Title: Metabolites detected in human serum from adults with heart failure and healthy controls by untargeted LC-MS

Fasting serum was collected from adults with heart failure and from healthy volunteers, deproteinized with isopropanol, and analysed by untargeted liquid chromatography coupled to quadrupole time-of-flight mass spectrometry, using a reversed-phase column with positive electrospray ionization and an amide (HILIC) column with negative electrospray ionization. Names are reported for all samples together, without amounts.

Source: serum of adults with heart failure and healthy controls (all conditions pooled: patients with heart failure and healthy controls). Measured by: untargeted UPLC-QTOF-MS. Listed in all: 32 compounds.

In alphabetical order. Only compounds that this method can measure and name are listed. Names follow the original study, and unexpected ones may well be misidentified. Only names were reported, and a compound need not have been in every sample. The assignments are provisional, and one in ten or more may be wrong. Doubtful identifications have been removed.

2-Hydroxy-3-methylbutyric acid; 2-Hydroxyisobutyric acid; 3-Methyl-2-oxovaleric acid; Arachidonic acid; Arginine; Asparagine; Citric acid; Cytidine; Dihomo-gamma-linolenic acid; Docosahexaenoic acid; EPA; FA 20:2; FA 22:5; gamma-Linolenic acid; Gluconic acid; Glycoursodeoxycholic acid; Hexose; Hippuric acid; Histidine; Hydroxyproline.
Inosine; Inositol; Isovalerylglycine; Leucine; LPC 16:0; Methionine sulfoxide; Palmitic acid; Palmitoleic acid; Phenylacetylglutamine; Phenylalanine; Stearic acid; Tryptophan.

The names span amino acids, free saturated and polyunsaturated fatty acids (arachidonic, eicosapentaenoic and docosahexaenoic acids), the branched-chain amino acid breakdown products 3-methyl-2-oxovaleric and 2-hydroxy-3-methylbutyric acids, and the gut microbe-derived conjugates hippuric acid and phenylacetylglutamine. A glycine-conjugated bile acid and lysophosphatidylcholine 16:0 also appear. 'Hexose' is an unresolved sugar assignment that this method cannot resolve into glucose or its isomers.